Title: Caecal bile acids in male C57BL/6J mice after 2 days of high-fat diet versus chow

Young male C57BL/6J mice received a high-fat diet or standard chow for two days, and their caecal content was analysed with a targeted bile acid LC-MS/MS panel. Taurocholic acid is a liver-made conjugate delivered in bile. Keto and hyodeoxycholic bile acids arise from bacterial transformation in the gut.

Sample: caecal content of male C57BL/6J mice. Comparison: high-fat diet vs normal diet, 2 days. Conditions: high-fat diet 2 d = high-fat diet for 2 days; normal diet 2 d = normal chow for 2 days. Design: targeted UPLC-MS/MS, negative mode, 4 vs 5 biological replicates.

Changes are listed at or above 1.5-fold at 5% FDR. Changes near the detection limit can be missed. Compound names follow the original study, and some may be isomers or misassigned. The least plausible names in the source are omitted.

Of 23 compounds compared, 2 were higher and 1 lower in “high-fat diet 2 d” than in “normal diet 2 d”.

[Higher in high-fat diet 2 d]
Name	Fold change	Replicates agreeing	q
Taurocholic acid	4.2x	4/4	0.02

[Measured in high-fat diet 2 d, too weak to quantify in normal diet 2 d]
Molecule	Replicates detected
Hyodeoxycholic acid	4/4

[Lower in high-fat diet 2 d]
Name	Fold change	Replicates agreeing	q
7-Ketodeoxycholic acid	8.6x	4/4	0.02

Taurocholic acid is higher on the high-fat diet, hyodeoxycholic acid was not detected in the chow group, and 7-ketodeoxycholic acid is lower after high-fat feeding.